## FA 18:1;O3

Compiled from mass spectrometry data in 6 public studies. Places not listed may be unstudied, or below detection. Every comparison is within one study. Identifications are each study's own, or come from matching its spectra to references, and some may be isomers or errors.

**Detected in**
  leaf (Arabidopsis thaliana) [1 study]
  leaf (Arabidopsis thaliana with Pseudomonas syringae) [1 study]
  bulbil (Dioscorea polystachya) [1 study]
  root (Medicago sativa) [1 study]
  leaf (Medicago sativa) [1 study]
  shoot (Secale cereale) [1 study]
  flower (Vitex negundo) [1 study]
  stem (Vitex negundo) [1 study]
  leaf (Vitex negundo) [1 study]

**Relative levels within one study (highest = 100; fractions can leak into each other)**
  Vitex negundo: stem 100, flower 49, leaf 7

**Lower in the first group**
  maturation stage (about 175-180 days) vs expansion stage (115 days), in bulbils of field-grown Tiegun yam (Dioscorea polystachya): 2.3x (n=6)
  October (5 °C soil, cold acclimation) vs September (20 °C soil), cv. Blue Moon, in roots of field-grown Medicago sativa (alfalfa) on saline-alkali soil: 3.3x (n=4)

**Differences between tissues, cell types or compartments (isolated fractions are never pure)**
  flower vs stem, in Vitex negundo: 2.3x lower (n=3)
  flower vs leaf, in Vitex negundo: 6.4x higher (n=3)
  stem vs leaf, in Vitex negundo: 11x higher (n=3)